Metabolites identified by GC-MS in rat lung tissue from an LPS acute lung injury study

Lung tissue was taken from male Sprague-Dawley rats that were untreated, given intratracheal lipopolysaccharide (LPS) to cause acute lung injury, or given LPS after a week of oral atractylodin. Atractylodin is the main active compound of the medicinal plant Atractylodes lancea and is reported to have anti-inflammatory activity. Methanol extracts were methoximated and silylated, then analysed by gas chromatography–mass spectrometry with electron ionization, and compounds were named by spectral library matching.

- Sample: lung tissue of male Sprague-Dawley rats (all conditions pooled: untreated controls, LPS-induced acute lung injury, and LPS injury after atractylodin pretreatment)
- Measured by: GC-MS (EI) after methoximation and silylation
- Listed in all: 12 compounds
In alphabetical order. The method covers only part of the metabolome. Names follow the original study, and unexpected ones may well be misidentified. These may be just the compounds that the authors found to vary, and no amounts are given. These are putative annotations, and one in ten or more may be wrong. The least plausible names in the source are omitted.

- Alanine
- Ethanolamine
- Galactose
- Glucose
- Glycerol
- Glycolic acid
- Hydroxyproline
- Mannose
- Proline
- Pyroglutamic acid
- Serine
- Succinic acid

The names are small polar compounds typical of this kind of derivatized GC-MS profile: amino acids, simple sugars (glucose, galactose and mannose), glycerol and small organic acids. Hydroxyproline comes mostly from collagen, which is plentiful in lung connective tissue. Pyroglutamic acid can form from glutamine or glutamate during sample preparation, so it may not reflect the amount in the tissue.